**Metabolites of untreated Lemna paucicostata whole plants after 27 days in liquid culture**

Lemna paucicostata (also called Lemna aequinoctialis) is a duckweed, a small floating aquatic flowering plant that grows rapidly as fronds. Whole plants were grown in flasks of liquid half-strength Murashige and Skoog medium with sucrose and the cytokinin benzylaminopurine, then harvested on day 27 and freeze-dried. Methanol extracts were derivatized and profiled by gas chromatography-mass spectrometry, which covers small polar metabolites such as sugars, amino acids and organic acids, plus some fatty acids and sterols.

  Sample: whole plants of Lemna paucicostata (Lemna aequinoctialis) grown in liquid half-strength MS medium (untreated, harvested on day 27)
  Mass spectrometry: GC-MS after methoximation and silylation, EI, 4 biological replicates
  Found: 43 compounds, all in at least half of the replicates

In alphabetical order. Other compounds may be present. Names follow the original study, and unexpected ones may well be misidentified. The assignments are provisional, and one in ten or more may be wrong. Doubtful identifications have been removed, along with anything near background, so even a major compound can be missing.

  2-Keto-gluconic acid
  3-Hydroxy-3-methylglutaric acid
  3-Hydroxycinnamic acid
  4-Hydroxycinnamic acid
  Ascorbic acid
  Asparagine
  Aspartic acid
  beta-Sitosterol
  Caffeic acid
  Campesterol
  Erythronic acid
  FA 18:3
  Fructose
  Fumaric acid
  GABA
  Glucose
  Glutamic acid
  Glutamine
  Glyceric acid
  Glycerol
  Glycerol 3-phosphate
  Glycine
  Inositol 1-phosphate
  Isoleucine
  Linoleic acid
  Lysine
  Malic acid
  Maltose
  MG 16:0
  Monostearin
  myo-Inositol
  Phenylalanine
  Pyroglutamic acid
  Serine
  Serotonin
  Sinapic acid
  Stearic acid
  Stigmasterol
  Succinic acid
  Sucrose
  Threonic acid 1,4-lactone
  Threonine
  Tyrosine

The detected compounds span central metabolism (sugars, sugar phosphates, amino acids and TCA-cycle acids), hydroxycinnamic acids such as caffeic, sinapic and 4-hydroxycinnamic acid, and the phytosterols campesterol, stigmasterol and beta-sitosterol. Pyroglutamic acid in silylated GC-MS data can partly arise from glutamine and glutamate during sample preparation.